== Headspace volatiles of a model smear-ripened cow's-milk cheese after 7 days of ripening ==

Small cheeses were made under aseptic conditions from pasteurized cow's milk. A Lactococcus lactis starter and three yeasts (Kluyveromyces lactis, Debaryomyces hansenii and Geotrichum candidum) were added to the milk, and five ripening bacteria were spread on the surface to mimic a smear-ripened cheese. After a week at 14 °C, volatile compounds were purged from the crushed cheese, trapped and identified by GC-MS against a spectral library.

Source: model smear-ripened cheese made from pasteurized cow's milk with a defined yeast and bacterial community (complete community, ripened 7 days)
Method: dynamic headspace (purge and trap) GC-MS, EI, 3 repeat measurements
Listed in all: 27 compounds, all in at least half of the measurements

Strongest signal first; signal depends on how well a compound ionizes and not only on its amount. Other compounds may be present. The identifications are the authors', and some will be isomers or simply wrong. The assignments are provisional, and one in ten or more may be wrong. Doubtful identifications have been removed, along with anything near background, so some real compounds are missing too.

Isoamyl alcohol
Isoamyl acetate
Ethanol
Ethyl propionate
Isobutyl acetate
Propyl acetate
Isobutanol
Isovaleraldehyde
2-Methyl-1-butanol
Acetone
2-Methylpropanal
Pentyl propionate
Isopropyl acetate
Ethyl butyrate
1-Propanol
Ethyl isobutyrate
2-Pentanone
2-Heptanone
2-Methylbutanal
2-Methylpropyl propanoate
Methyl acetate
2,3-Butanediol
Heptane
Propyl propanoate
Heptanal
Octanal
Acetaldehyde

Ethanol, fusel alcohols (isoamyl alcohol, isobutanol, 2-methyl-1-butanol) and their acetate esters lead the list, a pattern typical of yeast fermentation and of amino acid catabolism by the Ehrlich pathway. Replicate basins came from a single cheese make and are not independent batches.